**Metabolites identified in human maternal plasma at 30–36 weeks of pregnancy by HILIC LC-MS in positive ion mode**

Plasma was collected after fasting from pregnant women in the third trimester, some healthy and some with intrahepatic cholestasis of pregnancy. In this liver disease of late pregnancy, bile acids accumulate in the maternal circulation. Polar metabolites were extracted with organic solvent, separated by hydrophilic interaction chromatography, and identified by high-resolution mass spectrometry in positive ion mode against a library of standards.

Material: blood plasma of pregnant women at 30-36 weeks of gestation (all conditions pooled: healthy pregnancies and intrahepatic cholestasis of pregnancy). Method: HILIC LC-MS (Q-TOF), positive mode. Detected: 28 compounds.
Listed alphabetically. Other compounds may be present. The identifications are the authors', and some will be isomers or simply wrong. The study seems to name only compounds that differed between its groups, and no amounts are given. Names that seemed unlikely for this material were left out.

2-Aminoadipic acid
2-Methylbutyrylcarnitine
3-Methylhistidine
Arginine
Asparagine
CAR 18:0
Citrulline
Creatinine
Dimethylarginine
Ergothioneine
gamma-Glu-Ala
Glu-Val
Glycerophosphoethanolamine
Kynurenine
Methionine
Methionine sulfoxide
N-Acetylneuraminic acid
N6,N6,N6-Trimethyllysine
Ornithine
Palmitoylethanolamide
Pantothenic acid
Phenylalanine
Serine
SM 18:1;O2/18:0
Taurocholic acid
Tyrosine
Urea
Uridine

Most of the names are amino acids and their derivatives. They include the urea cycle intermediates ornithine, citrulline and arginine together with urea itself, and the methylated products dimethylarginine and 3-methylhistidine. Carnitine esters (2-methylbutyrylcarnitine and CAR 18:0) and the bile acid taurocholic acid were also identified, and ergothioneine comes from the diet.